**TG 16:0_40:6**

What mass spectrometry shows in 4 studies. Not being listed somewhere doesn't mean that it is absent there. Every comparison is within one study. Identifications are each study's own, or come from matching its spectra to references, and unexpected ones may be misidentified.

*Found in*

blood serum (Homo sapiens) | 1 study
blood plasma (Homo sapiens) | 1 study
EO771 cells (Mus musculus) | 1 study

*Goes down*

upper jaw bone around the first molar extraction site of 10-week-old mice | lymphatic endothelial cell ablation (Lyve1-DTA) vs Lyve1-tdTomato control, both after tooth extraction | 1.5× (n=6)